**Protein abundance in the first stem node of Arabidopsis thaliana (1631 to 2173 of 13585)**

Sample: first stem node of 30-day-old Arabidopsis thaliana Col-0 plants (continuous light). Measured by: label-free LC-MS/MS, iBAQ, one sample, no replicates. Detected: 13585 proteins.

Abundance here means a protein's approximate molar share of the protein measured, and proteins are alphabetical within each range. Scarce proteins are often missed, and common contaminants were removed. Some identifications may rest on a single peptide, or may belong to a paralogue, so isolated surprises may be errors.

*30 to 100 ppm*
4-coumarate--CoA ligase 2 (4CL2); 4-coumarate--CoA ligase-like 7 (4CLL7); Acetate/butyrate--CoA ligase AAE7, peroxisomal (AAE7); Acylamino-acid-releasing enzyme (AARE); ABC transporter C family member 14 (ABCC14); ABC transporter E family member 2 (ABCE2); ABC transporter F family member 1 (ABCF1); ABC transporter F family member 4 (ABCF4); ABC transporter I family member 6, chloroplastic (ABCI6); Acetyl-CoA acetyltransferase 1 (ACCT1); ATP-citrate synthase beta chain protein 1 (ACLB-1); Acyl carrier protein 1, chloroplastic (ACP1); Peroxisomal acyl-coenzyme A oxidase 1 (ACX1); Acyl-coenzyme A oxidase 3, peroxisomal (ACX3); Probable ADP-ribosylation factor GTPase-activating protein AGD8 (AGD8).
Bifunctional aspartokinase/homoserine dehydrogenase 1, chloroplastic (AKHSDH1); PHD finger protein ALFIN-LIKE 4 (AL4); Aminoaldehyde dehydrogenase ALDH10A9, peroxisomal (ALDH10A9); ALA-interacting subunit 3 (ALIS3); Acetolactate synthase, chloroplastic (ALS); THO complex subunit 4B (ALY2); Allene oxide cyclase 3, chloroplastic (AOC3); AP-1 complex subunit mu-2 (AP1M2); AP-2 complex subunit mu (AP2M); AP3-complex subunit beta-A (AP3BA); AP-4 complex subunit mu (AP4M); Glucose-1-phosphate adenylyltransferase large subunit 2, chloroplastic (APL2); ATP sulfurylase 2 (APS2); Apyrase 2 (APY2); L-arabinokinase (ARA1).
ADP-ribosylation factor 3 (ARF3); Actin-related protein 4 (ARP4); Actin-related protein 7 (ARP7); Anthranilate synthase beta subunit 2, chloroplastic (ASB2); Amidophosphoribosyltransferase 2, chloroplastic (ASE2); RNA-binding (RRM/RBD/RNP motifs) family protein (At1g01080); 2-oxoadipate dioxygenase/decarboxylase, chloroplastic (At1g07040); Pyridoxal phosphate homeostasis protein (At1g11930); Flavin-containing monooxygenase FMO GS-OX-like 2 (At1g12200); Carbohydrate-binding X8 domain superfamily protein (At1g13830); Uncharacterized protein (At1g14210); NADH dehydrogenase [ubiquinone] 1 beta subcomplex subunit 3-B (At1g14450); Inosine-5'-monophosphate dehydrogenase 2 (At1g16350); Ketose-bisphosphate aldolase class-II family protein (At1g18270); AT1G20225.
(thale cress) hypothetical protein (At1g21670); Sks8 (At1g21850); Transmembrane emp24 domain-containing protein p24delta5 (At1g21900); Probable protein phosphatase 2C 9 (At1g22280); (thale cress) hypothetical protein (At1g23440); endo-polygalacturonase (At1g23460); At1g24050/T23E23_11 (At1g24050); Probable methyltransferase PMT2 (At1g26850); Carbohydrate-binding X8 domain superfamily protein (At1g29380); Probable methyltransferase PMT20 (At1g31850); Uncharacterized protein At1g32220, chloroplastic (At1g32220); Polypyrimidine tract-binding protein homolog 3 (At1g43190); At1g44820 (At1g44820); Putative DNA-binding protein At1g48610 (At1g48610); (thale cress) hypothetical protein (At1g48750).
AT1G48860; Prolyl endopeptidase (At1g50380); (thale cress) hypothetical protein (At1g52670); Dihydrolipoyllysine-residue acetyltransferase component 3 of pyruvate dehydrogenase complex, mitochondrial (At1g54220); WAS/WASL-interacting family protein (At1g55160); Peptidase C15, pyroglutamyl peptidase I-like protein (At1g56700); AP-1 complex subunit gamma-2 (At1g60070); Beta-ketoacyl-[acyl-carrier-protein] synthase III, chloroplastic (At1g62640); At1g64330 (At1g64330); At1g67350 (At1g67350); BSD domain-containing protein (At1g69030); cAMP-regulated phosphoprotein 19-related protein (At1g69510); Protein ROOT HAIR DEFECTIVE 3 homolog 1 (At1g72960); Probable phosphoribosylformylglycinamidine synthase, chloroplastic/mitochondrial (At1g74260); Uncharacterized protein At1g76010 (At1g76010).
Thioredoxin-like fold domain-containing protein (At1g76020); Prolyl endopeptidase (At1g76140); (thale cress) hypothetical protein (At1g78150); EP1-like glycoprotein 1 (At1g78820); EP1-like glycoprotein 3 (At1g78850); NADH dehydrogenase [ubiquinone] iron-sulfur protein 8-A, mitochondrial (At1g79010); CobW C-terminal domain-containing protein (At1g80480); NAD(P)-binding Rossmann-fold superfamily protein (At2g02400); AT2G20550 protein (At2g20550); Riboflavin synthase (At2g20690); Alpha/beta-Hydrolases superfamily protein (At2g24280); Protein MEMO1 (At2g25280); Putative clathrin assembly protein At2g25430 (At2g25430); Uricase (At2g26230); Probable inactive receptor kinase At2g26730 (At2g26730).
Cupin type-1 domain-containing protein (At2g28680); RRM domain-containing protein (At2g33410); Apoptosis inhibitory protein 5 (API5) (At2g34040); Uncharacterized protein At2g34460, chloroplastic (At2g34460); MGS-like domain-containing protein (At2g35040); Putative chloroplast RNA binding protein (At2g35410); Uncharacterized protein At2g35820 (At2g35820); Arginine biosynthesis bifunctional protein ArgJ, chloroplastic (At2g37500); phosphoribosylaminoimidazole carboxylase (At2g37690); Signal peptidase complex subunit 2 (At2g39960); CTEXP (At2g40730); Expressed protein (At2g44640); Histone deacetylase complex subunit SAP18 (At2g45640); NPL4-like protein 2 (At2g47970); ATP synthase E chain (At3g01130).
Eukaryotic translation initiation factor 3 subunit M (At3g02200); Histidine--tRNA ligase, cytoplasmic (At3g02760); Probable inactive receptor kinase At3g02880 (At3g02880); PITH domain-containing protein At3g04780 (At3g04780); AT3G07720; Elongation factor P (EF-P) family protein (At3g08740); AT3G09980; Eukaryotic translation initiation factor 3 subunit like protein (At3g11400); Peroxisomal 2,4-dienoyl-CoA reductase [(3E)-enoyl-CoA-producing] (At3g12800); Peptide N-acetyl-beta-D-glucosaminyl asparaginase amidase A N-terminal domain-containing protein (At3g14920); Malate dehydrogenase 2, mitochondrial (At3g15020); AT3g15090/K15M2_24 (At3g15090); Probable protein phosphatase 2C 39 (At3g15260); NADH dehydrogenase [ubiquinone] 1 beta subcomplex subunit 10-B (At3g18410); Transducin family protein / WD-40 repeat family protein (At3g18860).
At3g27200 (At3g27200); Pyruvate kinase (At3g52990); Nodulin / glutamate-ammonia ligase-like protein (At3g53180); Probable proteasome inhibitor (At3g53970); Pectate lyase (At3g55140); Lipoyl-binding domain-containing protein (At3g56130); Enoyl reductase (ER) domain-containing protein (At3g56460); Phenylalanine--tRNA ligase, chloroplastic/mitochondrial (At3g58140); Adaptin ear-binding coat-associated protein 1 NECAP-1 (At3g58600); Rhodanese/Cell cycle control phosphatase superfamily protein (At3g59780); Palmitoyl-protein thioesterase 1 (At3g60340); Phosphoglycerate mutase family protein (At3g60450); Plant/protein (At3g61870); NADH dehydrogenase [ubiquinone] iron-sulfur protein 5-B (At3g62790); Pectinesterase inhibitor domain-containing protein (At3g62820).
Putative lipid-binding protein At4g00165 (At4g00165); At4g01897 (At4g01897); Endoglucanase 17 (At4g02290); soluble epoxide hydrolase (At4g02340); (S)-ureidoglycine aminohydrolase cupin domain-containing protein (At4g10300); Isoleucine--tRNA ligase, cytoplasmic (At4g10320); AT4G10750; AT4G16060; Probable methyltransferase PMT14 (At4g18030); NAD(P)-binding Rossmann-fold superfamily protein (At4g18810); Uncharacterized protein At4g19880 (At4g19880); glucose-6-phosphate 1-epimerase (At4g23730); Dihydrolipoyllysine-residue succinyltransferase component of 2-oxoglutarate dehydrogenase complex 2, mitochondrial (At4g26910); Band 7 domain-containing protein (At4g27585); Probable protein phosphatase 2C 58 (At4g28400).
(thale cress) hypothetical protein (At4g29480); Uncharacterized protein (At4g29700); Probable small nuclear ribonucleoprotein F (At4g30220); Glucan endo-1,3-beta-glucosidase 7 (At4g34480); Uncharacterized protein (At4g34950); Acetamidase/Formamidase family protein (At4g37550); AT4G38350; AT4G38810; AT4g39150/T22F8_50 (At4g39150); Phenylalanine--tRNA ligase alpha subunit, cytoplasmic (At4g39280); Haloacid dehalogenase-like hydrolase domain-containing protein At4g39970 (At4g39970); Uncharacterized protein (At5g03660); AT5G03880; Acyl-CoA-binding domain-containing protein (At5g04420); AT5G05960 protein (At5g05960).
Heparanase-like protein 1 (At5g07830); Isoaspartyl peptidase/L-asparaginase 1 (At5g08100); AT5G08540; Octicosapeptide/Phox/Bem1p family protein (At5g09620); NAD(P)-binding domain-containing protein (At5g10730); Classical AGP protein (At5g11680); Uncharacterized protein (At5g11810); Selenoprotein O (At5g13030); ATP synthase E chain (At5g15320); Thioredoxin F2, chloroplastic (At5g16400); AT5G16550; WEB family protein At5g16730, chloroplastic (At5g16730); phosphoglucomutase (alpha-D-glucose-1,6-bisphosphate-dependent) (At5g17530); Bulb-type lectin domain-containing protein (At5g18470); Alpha/beta-Hydrolases superfamily protein (At5g20060).
AT5G22460; AT5G23890 protein (At5g23890); Uncharacterized protein At5g24710 (At5g24710); Signal peptidase complex subunit 3B (At5g27430); AT5G36210; ARM repeat superfamily protein (At5g36230); Cysteine--tRNA ligase 2, cytoplasmic (At5g38830); Thioredoxin-like protein Clot (At5g42850); AT5G43960; Haloacid dehalogenase-like hydrolase (HAD) superfamily protein (At5g45170); AT5G46020; Large ribosomal subunit protein bL19cy (At5g47190); 2-oxoglutarate (2OG) and Fe(II)-dependent oxygenase superfamily protein (At5g48020); HAD-superfamily hydrolase, subfamily IG, 5'-nucleotidase (At5g48960); Probable fructokinase-7 (At5g51830).
Thylakoid lumenal 15.0 kDa protein 2, chloroplastic (At5g52970); Probable bifunctional methylthioribulose-1-phosphate dehydratase/enolase-phosphatase E1 (At5g53850); Trafficking protein particle complex subunit (At5g54750); AT5G57460 protein (At5g57460); Sialidase domain-containing protein (At5g57700); Glucan endo-1,3-beta-glucosidase 6 (At5g58090); NAD-dependent epimerase/dehydratase domain-containing protein (At5g58490); Probable histone H2A.7 (At5g59870); Protein transport protein Sec61 subunit beta (At5g60460); Probable quinone oxidoreductase (At5g61510); GDSL esterase/lipase At5g62930 (At5g62930); Probable pectate lyase 22 (At5g63180); Probable methyltransferase PMT26 (At5g64030); Uncharacterized protein (At5g64250); At5g64430 (At5g64430).
Phosphoglycerate mutase-like protein 1 (At5g64460); AT5G65760; ATARFC1; Embryo-specific protein ATS3A (ATS3A); Beta-amylase 2, chloroplastic (BAM2); Beta-amylase 3, chloroplastic (BAM3); Biotin carboxyl carrier protein of acetyl-CoA carboxylase 2, chloroplastic (BCCP2); Beta-galactosidase 4 (BGAL4); Beta-galactosidase 5 (BGAL5); Beta-galactosidase 6 (BGAL6); Beta-galactosidase 9 (BGAL9); Beta-glucosidase 40 (BGLU40); Beta-glucosidase 42 (BGLU42); Brefeldin A-inhibited guanine nucleotide-exchange protein 5 (BIG5); Protein BOLA4, chloroplastic/mitochondrial (BOLA4).
Binding partner of ACD11 1 (BPA1); Protein BUNDLE SHEATH DEFECTIVE 2, chloroplastic (BSD2); Serine/threonine-protein kinase BSK1 (BSK1); Serine/threonine-protein kinase BSK5 (BSK5); Probable beta-D-xylosidase 2 (BXL2); Probable beta-D-xylosidase 6 (BXL6); Cycloartenol synthase (CAS1); H/ACA ribonucleoprotein complex subunit 4 (CBF5); Protein COFACTOR ASSEMBLY OF COMPLEX C SUBUNIT B CCB1, chloroplastic (CCB1); Thioredoxin-like protein CDSP32, chloroplastic (CDSP32); Protein ECERIFERUM 2 (CER2); Cellulose synthase A catalytic subunit 7 [UDP-forming] (CESA7); Cellulose synthase A catalytic subunit 8 [UDP-forming] (CESA8); Magnesium-chelatase subunit ChlD, chloroplastic (CHLD); COP1-interactive protein 1 (CIP1).
Chloroplastic ATP-dependent Clp protease proteolytic subunit 1 (clpP1); ATP-dependent Clp protease proteolytic subunit 2, mitochondrial (CLPP2); ATP-dependent Clp protease proteolytic subunit 6, chloroplastic (CLPP6); ATP-dependent Clp protease proteolytic subunit-related protein 3, chloroplastic (CLPR3); ATP-dependent Clp protease proteolytic subunit-related protein 4, chloroplastic (CLPR4); ATP-dependent Clp protease ATP-binding subunit CLPT1, chloroplastic (CLPT1); ATP-dependent Clp protease ATP-binding subunit CLPT2, chloroplastic (CLPT2); Probable calcium-binding protein CML50 (CML50); 29 kDa ribonucleoprotein, chloroplastic (CP29A); N-carbamoylputrescine amidase (CPA); Chaperonin 60 subunit beta 3, chloroplastic (CPN60B3); Protein CELLULOSE SYNTHASE INTERACTIVE 1 (CSI1); COP9 signalosome complex subunit 5a (CSN5A); Citrate synthase 2, peroxisomal (CSY2); Protein CURVATURE THYLAKOID 1C, chloroplastic (CURT1C).
Probable carboxylesterase 12 (CXE12); Thioredoxin-like protein CXXS1 (CXXS1); Transmembrane ascorbate ferrireductase 1 (CYB561A); Cyclase-like protein 2 (CYCLASE2); Cyclase-like protein 3 (CYCLASE3); Peptidyl-prolyl cis-trans isomerase CYP21-4 (CYP21-4); Peptidyl-prolyl cis-trans isomerase CYP26-2, chloroplastic (CYP26-2); Peptidyl-prolyl cis-trans isomerase CYP28, chloroplastic (CYP28); Peptidyl-prolyl cis-trans isomerase CYP37, chloroplastic (CYP37); Cytochrome P450 83B1 (CYP83B1); Bifunctional L-3-cyanoalanine synthase/cysteine synthase D1 (CYSD1); D-amino-acid transaminase, chloroplastic (DAAT); Glutathione S-transferase DHAR2 (DHAR2); 4-hydroxy-tetrahydrodipicolinate synthase 2, chloroplastic (DHDPS2); Dirigent protein 19 (DIR19).
Dicarboxylate transporter 1, chloroplastic (DIT1); Dicarboxylate transporter 2.1, chloroplastic (DIT2-1); 4-alpha-glucanotransferase DPE1, chloroplastic/amyloplastic (DPE1); Developmentally-regulated G-protein 3 (DRG3); 1-deoxy-D-xylulose 5-phosphate reductoisomerase, chloroplastic (DXR); Mannosylglycoprotein endo-beta-mannosidase (EBM); Calcium-transporting ATPase 1, endoplasmic reticulum-type (ECA1); Enoyl-CoA hydratase 2, peroxisomal (ECH2); Eukaryotic translation initiation factor 2 subunit beta (EIF2B); Eukaryotic translation initiation factor 5A-3 (ELF5A-3); Early nodulin-like protein 1 (ENODL1); Early nodulin-like protein 13 (ENODL13); Clathrin interactor EPSIN 1 (EPSIN1); Clathrin interactor EPSIN 2 (EPSIN2); Auxin-binding protein 1 (ERABP1).
DnaJ protein ERDJ2A (ERDJ2A); Eukaryotic peptide chain release factor subunit 1-2 (ERF1-2); Xylan O-acetyltransferase 1 (ESK1); Electron transfer flavoprotein subunit alpha, mitochondrial (ETFA); Protein EXORDIUM-like 2 (EXL2); Expansin-A4 (EXPA4); Expansin-A6 (EXPA6); Fatty acid amide hydrolase (FAAH); Protein FATTY ACID EXPORT 1, chloroplastic (FAX1); Ferritin-3, chloroplastic (FER3); Peptidyl-prolyl cis-trans isomerase FKBP13, chloroplastic (FKBP13); Peptidyl-prolyl cis-trans isomerase FKBP16-4, chloroplastic (FKBP16-4); Peptidyl-prolyl cis-trans isomerase FKBP17-2, chloroplastic (FKBP17-2); Peptidyl-prolyl cis-trans isomerase FKBP19, chloroplastic (FKBP19); Fasciclin-like arabinogalactan protein 16 (FLA16).
Bifunctional protein FolD 4, chloroplastic (FOLD4); Folylpolyglutamate synthase (FPGS1); Farnesyl pyrophosphate synthase 1, mitochondrial (FPS1); FT-interacting protein 4 (FTIP4); ATP-dependent zinc metalloprotease FTSH 8, chloroplastic (FTSH8); Cell division protein FtsZ homolog 2-1, chloroplastic (FTSZ2-1); Cell division protein FtsZ homolog 2-2, chloroplastic (FTSZ2-2); Alpha-L-fucosidase 2 (FUC95A); Phytochrome-associated serine/threonine-protein phosphatase 3 (FYPP3); Glyceraldehyde-3-phosphate dehydrogenase GAPCP1, chloroplastic (GAPCP1); Gibberellin-regulated protein 7 (GASA7); Glycerophosphodiester phosphodiesterase GDPDL4 (GDPDL4); ATPase GET3A (GET3A); L-galactono-1,4-lactone dehydrogenase, mitochondrial (GLDH); GDSL esterase/lipase 22 (GLL22).
Glycolipid transfer protein 1 (GLTP1); Probable hydroxyacylglutathione hydrolase 2, chloroplastic (GLX2-4); Glyoxylate/succinic semialdehyde reductase 2, chloroplastic (GLYR2); GCN5-related N-acetyltransferase 8 (GNAT8); 14-3-3-like protein GF14 upsilon (GRF5); 14-3-3-like protein G-BOX factor 14 kappa (GRF8); Glutaredoxin-C5, chloroplastic (GRXC5); Monothiol glutaredoxin-S14, chloroplastic (GRXS14); Bifunctional monothiol glutaredoxin-S16, chloroplastic (GRXS16); Monothiol glutaredoxin-S17 (GRXS17); Glutathione S-transferase U5 (GSTU5); Phosphoglucan, water dikinase, chloroplastic (GWD3); Glucuronoxylan 4-O-methyltransferase 3 (GXM3); Zinc finger BED domain-containing protein DAYSLEEPER (HAT); Protein HIGH CHLOROPHYLL FLUORESCENCE PHENOTYPE 244, chloroplastic (HCF244).
Delta-aminolevulinic acid dehydratase 1, chloroplastic (HEMB1); Uroporphyrinogen decarboxylase 1, chloroplastic (HEME1); Heavy metal-associated isoprenylated plant protein 7 (HIPP07); Heavy metal-associated isoprenylated plant protein 39 (HIPP39); ATP phosphoribosyltransferase 2, chloroplastic (HISN1B); Histidine biosynthesis bifunctional protein hisIE, chloroplastic (HISN2); Histidinol dehydrogenase, chloroplastic (HISN8); High mobility group B protein 4 (HMGB4); Hydroxymethylglutaryl-CoA synthase (HMGS); HON5; Hsp70-Hsp90 organizing protein 1 (HOP1); Chloroplastic import inner membrane translocase subunit HP30-2 (HP30-2); Heat shock 70 kDa protein 2 (HSP70-2); Heat shock protein 90-6, mitochondrial (HSP90-6); Isocitrate dehydrogenase [NAD] regulatory subunit 2, mitochondrial (IDH2).
Isocitrate dehydrogenase [NAD] catalytic subunit 6, mitochondrial (IDH6); Indole-3-glycerol phosphate synthase, chloroplastic (IGPS); 3-isopropylmalate dehydrogenase 2, chloroplastic (IMDH2); Importin subunit alpha-4 (IMPA4); Isopentenyl-diphosphate Delta-isomerase I, chloroplastic (IPP1); Inositol-3-phosphate synthase isozyme 1 (IPS1); Protein IQ-DOMAIN 31 (IQD31); Probable beta-1,4-xylosyltransferase IRX10 (IRX10); 2-C-methyl-D-erythritol 4-phosphate cytidylyltransferase, chloroplastic (ISPD); 4-hydroxy-3-methylbut-2-en-1-yl diphosphate synthase (ferredoxin), chloroplastic (ISPG); Jacalin-related lectin 5 (JAL5); SNF1-related protein kinase catalytic subunit alpha KIN10 (KIN10); Kunitz trypsin inhibitor 5 (KTI5); Laccase-17 (LAC17); Long chain acyl-CoA synthetase 6, peroxisomal (LACS6).
Long chain acyl-CoA synthetase 9, chloroplastic (LACS9); Long chain base biosynthesis protein 1 (LCB1); Light-regulated protein 1, chloroplastic (LIR1); Leucine aminopeptidase (LKHA4); Lipoxygenase 2, chloroplastic (LOX2); Multicopper oxidase LPR2 (LPR2); Protein disulfide-isomerase LQY1, chloroplastic (LQY1); Sm-like protein LSM2 (LSM2); Sm-like protein LSM3B (LSM3B); Protein mago nashi homolog (MAGO); Methionine aminopeptidase 1B, chloroplastic (MAP1B); Methyl-CpG-binding domain-containing protein 10 (MBD10); Methylcrotonoyl-CoA carboxylase subunit alpha, mitochondrial (MCCA); Malate dehydrogenase 2, cytoplasmic (MDH2); Methylesterase 3 (MES3).
MAR-binding filament-like protein 1 (MFP1); GrpE protein homolog 2, mitochondrial (Mge2); MICOS complex subunit MIC10 (MIC10); MICOS complex subunit MIC60, mitochondrial (MIC60); Multiple organellar RNA editing factor 8, chloroplastic/mitochondrial (MORF8); Multiple organellar RNA editing factor 9, chloroplastic (MORF9); Mitogen-activated protein kinase 3 (MPK3); Mitogen-activated protein kinase 4 (MPK4); Mitogen-activated protein kinase 6 (MPK6); Probable mitochondrial-processing peptidase subunit alpha-2, chloroplastic/mitochondrial (MPPalpha2); Membrane steroid-binding protein 2 (MSBP2); WD-40 repeat-containing protein MSI4 (MSI4); N-terminal acetyltransferase A complex auxiliary subunit NAA15 (NAA15); Acetylglutamate kinase, chloroplastic (NAGK); TSA1-like protein (NAI2).
External alternative NAD(P)H-ubiquinone oxidoreductase B2, mitochondrial (NDB2); Nuclear transcription factor Y subunit B-2 (NFYB2); Probable nucleolar protein 5-2 (NOP5-2); Non-specific phospholipase C3 (NPC3); Novel plant SNARE 13 (NPSN13); NADPH:quinone oxidoreductase (NQR); Thiohydroximate-O-sulfate sulfur/sulfate-lyase (nitrile-forming) NSP1 (NSP1); Thiohydroximate-O-sulfate sulfur/sulfate-lyase (nitrile-forming) NSP2 (NSP2); Thiohydroximate-O-sulfate sulfur/sulfate-lyase (nitrile-forming) NSP5 (NSP5); Nuclear transport factor 2 (NTF2); Nucleolin 1 (NUCL1); Nudix hydrolase 1 (NUDT1); Nudix hydrolase 3 (NUDT3); Organellar oligopeptidase A, chloroplastic/mitochondrial (OOP); OVARIAN TUMOR DOMAIN-containing deubiquitinating enzyme 2 (OTU2).
Glutamine--tRNA ligase, cytoplasmic (OVA9); 5-oxoprolinase 1 (OXP1); Prolyl 4-hydroxylase 2 (P4H2); Prolyl 4-hydroxylase 5 (P4H5); Pectin acetylesterase 12 (PAE12); Pectin acetylesterase 3 (PAE3); Purple acid phosphatase 10 (PAP10); Probable plastid-lipid-associated protein 4, chloroplastic (PAP4); Anthranilate phosphoribosyltransferase, chloroplastic (PAT1); Proteasome subunit beta type-2-A (PBD1); Phenylcoumaran benzylic ether reductase 1 (PCBER1); Glutathione gamma-glutamylcysteinyltransferase 1 (PCS1); PLASMODESMATA CALLOSE-BINDING PROTEIN 3 (PDCB3); Protein disulfide isomerase-like 1-3 (PDIL1-3); Plasmodesmata-located protein 5 (PDLP5).
Peroxidase 21 (PER21); Peroxidase 22 (PER22); Peroxidase 3 (PER3); Peroxidase 31 (PER31); Peroxidase 33 (PER33); Peroxisome biogenesis protein 22 (PEX22); Prefoldin subunit 2 (PFD2); 6-phosphogluconate dehydrogenase, decarboxylating 1, chloroplastic (PGD1); 6-phosphogluconolactonase 3, chloroplastic (PGL3); Protein PROTON GRADIENT REGULATION 5, chloroplastic (PGR5); PGR5-like protein 1A, chloroplastic (PGRL1A); Prohibitin-1, mitochondrial (PHB1); Prohibitin-6, mitochondrial (PHB6); Protein-L-isoaspartate O-methyltransferase 1 (PIMT1); Aquaporin PIP2-3 (PIP2-3).
Pyridoxal kinase (PK); LIM domain-containing protein PLIM2a (PLIM2A); Protochlorophyllide reductase B, chloroplastic (PORB); Serine/threonine-protein phosphatase 2A 65 kDa regulatory subunit A alpha isoform (PP2AA1); Probable protein phosphatase 2C 21 (PPC4-2); PsbP domain-containing protein 1, chloroplastic (PPD1); PsbP domain-containing protein 6, chloroplastic (PPD6); Pyruvate, phosphate dikinase 1, chloroplastic (PPDK); Protoporphyrinogen oxidase 1, chloroplastic (PPOX1); Protoporphyrinogen oxidase 2, chloroplastic/mitochondrial (PPOX2); PRA1 family protein B2 (PRA1B2); Profilin-5 (PRF5); Photosystem I reaction center subunit IV B, chloroplastic (PSAE2); Phosphoserine aminotransferase 2, chloroplastic (PSAT2); Phosphatidylserine decarboxylase proenzyme 3 (PSD3).
Glucosidase 2 subunit beta (PSL4); Phosphoserine phosphatase, chloroplastic (PSP); Large ribosomal subunit protein cL37 (PSRP5); Phosphoribosylformylglycinamidine cyclo-ligase, chloroplastic (PUR5); Insulin-degrading enzyme-like 1, peroxisomal (PXM16); Ras-related protein RABB1b (RABB1B); Ras-related protein RABG3a (RABG3A); Ran-binding protein 1 homolog c (RANBP1C); RAN GTPase-activating protein 1 (RANGAP1); Glycine-rich RNA-binding protein 2, mitochondrial (RBG2); Ribokinase (RBSK); Protein RETICULATA-RELATED 2, chloroplastic (RER2); Protein RETICULATA-RELATED 3, chloroplastic (RER3); RGG repeats nuclear RNA binding protein A (RGGA); RGG repeats nuclear RNA binding protein B (RGGB).
RGG repeats nuclear RNA binding protein C (RGGC); Protein RISC-INTERACTING CLEARING 3'-5' EXORIBONUCLEASE 1 (RICE1); Large ribosomal subunit protein uL1y (RPL10AB); Large ribosomal subunit protein uL18c (RPL18); Large ribosomal subunit protein bL20c (rpl20); Large ribosomal subunit protein uL22c (rpl22); Large ribosomal subunit protein eL24y (RPL24B); Large ribosomal subunit protein uL15x (RPL27AC); Large ribosomal subunit protein eL33z (RPL35AB); Large ribosomal subunit protein uL18y (RPL5B); 26S proteasome non-ATPase regulatory subunit 12 homolog A (RPN5A); Large ribosomal subunit protein P1z (RPP1B); Small ribosomal subunit protein uS13c (RPS13); Small ribosomal subunit protein uS8x (RPS15AD); Small ribosomal subunit protein eS19x (RPS19C).
Small ribosomal subunit protein eS21y (RPS21C); Small ribosomal subunit protein uS7cz/uS7cy (rps7-A); Small ribosomal subunit protein eS7y (RPS7B); 26S proteasome regulatory subunit 6A homolog A (RPT5A); Serine/arginine-rich splicing factor RSZ21 (RSZ21); Reticulon-like protein B4 (RTNLB4); Serine acetyltransferase 5 (SAT5); 1,4-alpha-glucan-branching enzyme 2-2, chloroplastic/amyloplastic (SBE2.2); Style cell-cycle inhibitor 1 (SCI1); Serine carboxypeptidase-like 11 (SCPL11); Serine carboxypeptidase-like 26 (SCPL26); Glycerol-3-phosphate dehydrogenase SDP6, mitochondrial (SDP6); (+)-neomenthol dehydrogenase (SDR1); sks17; SEC1 family transport protein SLY1 (SLY1).
SMB; Small nuclear ribonucleoprotein SmD3b (SMD3B); SOUL-1; Protein SPIRAL1-like 5 (SP1L5); Sucrose-phosphate synthase 1 (SPS1); UDP-sulfoquinovose synthase, chloroplastic (SQD1); Protein SRC2 homolog (SRC2); Signal recognition particle subunit SRP54 3 (SRP-54C); Signal recognition particle 19 kDa protein (SRP19); Starch synthase 1, chloroplastic/amyloplastic (SS1); Protein STRICTOSIDINE SYNTHASE-LIKE 5 (SSL5); Protein STRICTOSIDINE SYNTHASE-LIKE 7 (SSL7); SEC12-like protein 2 (STL2P); Rhodanese-like domain-containing protein 11, chloroplastic (STR11); Thiosulfate sulfurtransferase 18 (STR18).
SufE-like protein 1, chloroplastic/mitochondrial (SUFE1); Sucrose synthase 6 (SUS6); Syntaxin-132 (SYP132); Synaptotagmin-5 (SYT5); Protein TRIGALACTOSYLDIACYLGLYCEROL 2, chloroplastic (TGD2); Probable low-specificity L-threonine aldolase 2 (THA2); Protein TIC 22, chloroplastic (TIC22); Protein TIC 40, chloroplastic (TIC40); Eukaryotic translation initiation factor 3 subunit E (TIF3E1); Eukaryotic translation initiation factor 3 subunit H (TIF3H1); Eukaryotic initiation factor 4A-2 (TIF4A-2); Trigger factor-like protein TIG, Chloroplastic (TIG); Mitochondrial import inner membrane translocase subunit TIM9 (TIM9); Thylakoid lumenal protein TL20.3, chloroplastic (TL20.3); TOM1-like protein 1 (TOL1).
Mitochondrial import receptor subunit TOM20-2 (TOM20-2); Protein TOPLESS (TPL); Protein TPLATE (TPLATE); Transportin-1 (TRN1); Thioredoxin H2 (TRX2); Ubiquitin-conjugating enzyme E2 4 (UBC4); Ubiquitin C-terminal hydrolase 12 (UBP12); UDP-glucose 6-dehydrogenase 4 (UGD4); UDP-glucuronic acid decarboxylase 5 (UXS5); V-type proton ATPase subunit B2 (VHA-B2); Serine/threonine-protein kinase VIK (VIK); Membrane-associated protein VIPP1, chloroplastic (VIPP1); Vacuolar protein sorting-associated protein 26B (VPS26B); Vesicle transport v-SNARE 12 (VTI12); Protein WVD2-like 3 (WDL3).
LIM domain-containing protein WLIM2b (WLIM2B); VAMP-like protein YKT61 (YKT61); Zeta-carotene desaturase, chloroplastic/chromoplastic (ZDS1).